# Targeted intracellular metabolites of the diatom Thalassiosira pseudonana in phosphate-replete medium at the start of culture

The marine diatom Thalassiosira pseudonana was grown axenically in a low-organic-carbon version of L1 medium containing ample phosphate (36 µM). Cells were collected on filters at the start of the experiment and extracted with cold acidic acetonitrile–methanol–water. A fixed panel of known metabolites was measured against authentic standards, with an emphasis on purine and pyrimidine intermediates, because nucleotides are the building blocks of nucleic acids, a major cellular reservoir of phosphorus.

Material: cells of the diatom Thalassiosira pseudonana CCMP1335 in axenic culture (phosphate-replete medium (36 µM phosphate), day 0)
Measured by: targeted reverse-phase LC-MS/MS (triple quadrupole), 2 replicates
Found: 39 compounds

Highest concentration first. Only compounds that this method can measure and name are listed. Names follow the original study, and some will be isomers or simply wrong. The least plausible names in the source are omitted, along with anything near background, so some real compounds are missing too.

Choline; Betaine; Dimethylsulfoniopropionate; Aspartic acid; AMP; Leucine; Chitobiose; Phenylalanine; Arginine; Proline: found in 1 of 2; Chitotriose; Methionine; Tryptophan; UMP.
Glycerol 3-phosphate; NAD+; IMP; Citric acid: found in 1 of 2; Cysteine; N-Acetylglucosamine; Succinic acid; Citrulline; Threonine; Thiamine; Homoserine; Phosphoenolpyruvic acid: found in 1 of 2; Adenosine; Uracil: found in 1 of 2.
Serine: found in 1 of 2; 4-Hydroxybenzoic acid; Spermidine: found in 1 of 2; Glutamine: found in 1 of 2; 3-Mercaptopropionic acid: found in 1 of 2; Glucose 6-phosphate: found in 1 of 2; 1-Deoxyxylulose 5-phosphate: found in 1 of 2; Riboflavin; Inosine: found in 1 of 2; Xanthine; Cytosine.

The top of the list is led by choline, the precursor of glycine betaine, followed by glycine betaine and dimethylsulfoniopropionate (DMSP), small compounds that marine algae accumulate to balance seawater salinity. Chitobiose and chitotriose also rank high, in keeping with the chitin fibres that Thalassiosira species secrete.